Title: TG 56:2

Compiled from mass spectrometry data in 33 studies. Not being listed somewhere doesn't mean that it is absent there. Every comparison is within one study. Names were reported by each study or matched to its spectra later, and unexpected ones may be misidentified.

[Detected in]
* blood plasma (Homo sapiens); 5 studies
* blood serum (Homo sapiens); 2 studies
* whole body (Anopheles coluzzii with Plasmodium falciparum); 1 study
* young adult (Caenorhabditis elegans); 1 study
* adult (Caenorhabditis elegans); 1 study
* seed (Chenopodium album); 1 study
* seed (Chenopodium formosanum); 1 study
* seed (Chenopodium quinoa); 1 study
* blood plasma (Gadus morhua); 1 study
* peripheral blood mononuclear cells (Homo sapiens); 1 study
* Huh7 cells (Homo sapiens); 1 study
* skeletal muscle (Homo sapiens); 1 study
* heart left ventricle (Homo sapiens); 1 study
* breast cancer cell lines (Homo sapiens); 1 study
* urine (Homo sapiens); 1 study
* breast milk (Homo sapiens); 1 study
* SH-SY5Y cells (Homo sapiens); 1 study
* THP-1 macrophages (Homo sapiens); 1 study
* esophageal squamous cell carcinoma cells (Homo sapiens); 1 study
* OVCAR-8 cells (Homo sapiens); 1 study
* monocyte-derived macrophages (Homo sapiens with Mycobacterium tuberculosis); 1 study
* embryonic fibroblasts (Mus musculus); 1 study
* gastrocnemius muscle (Mus musculus); 1 study
* C2C12 cells (Mus musculus); 1 study
* heart (Mus musculus); 1 study
* brown adipose tissue (Mus musculus); 1 study
* ovary (Mytilus edulis); 1 study
* testis (Mytilus edulis); 1 study
* leaf (Solanum lycopersicum); 1 study
* fruit pericarp (Solanum lycopersicum); 1 study
* ocean water column (microbial community); 1 study

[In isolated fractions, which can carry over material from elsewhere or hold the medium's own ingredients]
* liver, microsomes (Gadus morhua); 1 study

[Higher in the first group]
* mouse C2C12 cells | brown adipocyte-like differentiation (96 h) vs undifferentiated, wild type | 1.9× (n=3)
* heart of mice | Taz knockout vs wild type, both on control chow | 3.4× (n=6)
* human OVCAR-8 ovarian carcinoma cells | MMD re-expression vs empty vector, both in MMD knockout | 1.6× (n=3)

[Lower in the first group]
* SV40 large T-immortalized mouse embryonic fibroblasts | A769662 (8 h) vs DMSO | 4.2× (n=3)
* SV40 large T-immortalized mouse embryonic fibroblasts | A769662 plus erastin vs erastin alone (8 h) | 3× (n=3)
* human OVCAR-8 ovarian carcinoma cells | MMD knockout (empty vector) vs non-targeting control | 2.1× (n=3)

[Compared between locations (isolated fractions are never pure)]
* Mytilus edulis | ovary vs testis | 3× higher (n=43)